## dGDP

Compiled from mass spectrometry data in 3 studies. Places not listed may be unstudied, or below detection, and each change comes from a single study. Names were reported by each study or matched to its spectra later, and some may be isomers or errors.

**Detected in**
cultured cells (Escherichia coli): 1 study
bone marrow-derived dendritic cells (Mus musculus): 1 study

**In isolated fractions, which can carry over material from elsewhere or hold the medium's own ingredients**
cultured cells, outer membrane vesicles (Escherichia coli): 1 study
cultured cells, outer membrane vesicles (Lactococcus lactis): 1 study

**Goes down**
LPS-stimulated bone marrow-derived dendritic cells of mice | creatine supplementation vs none, both LPS-stimulated in dialyzed-serum medium | 1.6× (n=3)